Title: Small molecules in differentiated human HepaRG liver cells after 24 h of solvent control treatment (positive ion mode)

HepaRG is a human hepatic progenitor line that, after DMSO-induced differentiation, forms hepatocyte-like and biliary-like cells with many liver functions. These cells were kept in 0.1% DMSO for 24 hours as the solvent control in a study of the complex I inhibitor tebufenpyrad. They were then washed and lysed, and extracts were profiled by reversed-phase liquid chromatography–mass spectrometry in positive ion mode.

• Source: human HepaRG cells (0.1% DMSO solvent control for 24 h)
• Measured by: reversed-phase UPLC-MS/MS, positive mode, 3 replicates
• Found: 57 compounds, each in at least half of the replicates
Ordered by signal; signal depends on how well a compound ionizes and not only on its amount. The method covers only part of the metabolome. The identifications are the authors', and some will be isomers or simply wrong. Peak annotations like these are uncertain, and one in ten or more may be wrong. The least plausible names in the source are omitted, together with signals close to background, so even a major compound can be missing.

Valine; GABA; Proline; Carnitine; PE 16:0_22:6 (tentative); LPE 20:4 (tentative); Tyr-Leu; LPC 16:0; Glycerol; Creatine; Glutamine; Glutamic acid; Glutathione disulfide; LPE 18:2 (tentative); Leucine; LPC 18:2; LPE 16:0.
LPE 18:1; Threonine; Inosine; Tiglylcarnitine; MG 18:1; LPG 18:1 (tentative); Spermidine; Phenylalanine; LPC 16:1 (tentative); Glycerophosphocholine; Tyrosine; Nicotinamide; PI 16:0_18:1 (tentative); CAR 2:0; 5-Aminovaleric acid betaine; CAR 18:1; LPC 18:1.
Glycochenodeoxycholic acid; N1-Acetylspermidine; Sphingadienine; Indole-3-acetic acid; Serine; SPB 16:1;O2 (tentative); N-Acetylleucine; Creatinine; Cysteinesulfinic acid; Adenine; Palmitoleic acid; MG 16:0; 3-Hydroxydodecanoic acid; N-Acetylglucosamine or N-Acetylgalactosamine; Azelaic acid; 4-Acetamidobutanoic acid; PC 16:0_16:1 (tentative).
PI 18:0_20:4; 3-Hydroxyisovaleric acid; Glycine; PC 16:0_18:0; Pyridoxamine; FA 22:1.

Free amino acids such as valine, proline, glutamine and glutamic acid rank high, together with carnitine, creatine and several acylcarnitines, which reflect mitochondrial handling of fatty acids and branched-chain amino acids. Lysophosphatidylcholines and lysophosphatidylethanolamines are prominent among the lipids.